**Hemin**

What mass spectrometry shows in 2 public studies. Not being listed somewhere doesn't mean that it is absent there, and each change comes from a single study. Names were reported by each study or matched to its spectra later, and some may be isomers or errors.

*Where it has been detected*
cultured cells (Chaetoceros affinis) — 1 study
cultured cells (Prochlorococcus marinus) — 1 study

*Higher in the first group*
cells from axenic Prochlorococcus cultures; MIT9313 (LLIV) vs MIT9301 (HLII), both at 10 µmol photons/m2/s: 5.4x (n=3)